## Polar metabolites detected in unstimulated mouse bone marrow-derived macrophages (positive ion mode)

Macrophages were derived from the bone marrow of male C57BL/6 mice with L929-conditioned medium, which supplies M-CSF, and were not stimulated further. Cell extracts were analysed by HILIC LC-MS in positive ion mode, which favours amino acids, amines, choline compounds and acylcarnitines. Compounds ionize with different efficiencies, so intensity ranks only loosely reflect amounts.

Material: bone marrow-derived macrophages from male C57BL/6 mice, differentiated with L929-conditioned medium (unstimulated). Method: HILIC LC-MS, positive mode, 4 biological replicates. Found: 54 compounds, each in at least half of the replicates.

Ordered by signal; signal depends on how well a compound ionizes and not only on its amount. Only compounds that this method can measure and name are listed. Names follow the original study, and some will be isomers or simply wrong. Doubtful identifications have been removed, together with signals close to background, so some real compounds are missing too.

rank	compound
1	Creatine
2	Glycerophosphocholine
3	Glutamine
4	Proline
5	Arginine
6	Phosphocholine
7	Nicotinamide
8	Leucine
9	Histidine
10	Glutathione
11	CAR 2:0
12	Choline
13	Creatinine
14	Valine
15	Phosphoethanolamine
16	Methionine
17	Phenylalanine
18	Threonine
19	Glycerophosphoethanolamine
20	Hypotaurine
21	NAD+
22	Serine
23	Adenosine
24	Tyrosine
25	Citrulline
26	Carnitine
27	Ornithine
28	Phosphocreatine
29	Guanidoacetic acid
30	Lysine
31	Pyridoxine
32	Asparagine
33	Tryptophan
34	Glycine
35	Glutathione disulfide
36	N6,N6,N6-Trimethyllysine
37	Deoxycytidine
38	ADMA
39	CAR 3:0
40	Argininosuccinic acid
41	gamma-Glu-Cys
42	Cystine
43	N-Acetylglucosamine
44	CMP-N-acetylneuraminic acid
45	CAR 4:0
46	NADP+
47	UDP
48	CAR 14:0
49	Cystathionine
50	CAR 16:0
51	Uridine
52	CAR 16:1
53	S-Lactoylglutathione
54	Riboflavin

Creatine, glycerophosphocholine and glutamine give the strongest signals, followed by proline, arginine and phosphocholine. Glutathione is well represented, and both acetylcarnitine and a range of longer acylcarnitines are detected. Pyridoxine, a vitamin in the culture medium, is also detected.